## 2-Methylglutaric acid

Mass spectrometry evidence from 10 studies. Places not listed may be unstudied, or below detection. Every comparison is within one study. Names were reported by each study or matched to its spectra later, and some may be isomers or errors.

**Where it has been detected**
urine (Homo sapiens)	2 studies
leaf (Arabidopsis thaliana)	1 study
leaf (Arabidopsis thaliana with Pseudomonas syringae)	1 study
rumen fluid (Bos taurus)	1 study
feces (Bos taurus)	1 study
H1792 cells (Homo sapiens)	1 study
feces (Homo sapiens)	1 study
blood plasma (Homo sapiens)	1 study
feces (Mus musculus)	1 study
liver (Mus musculus)	1 study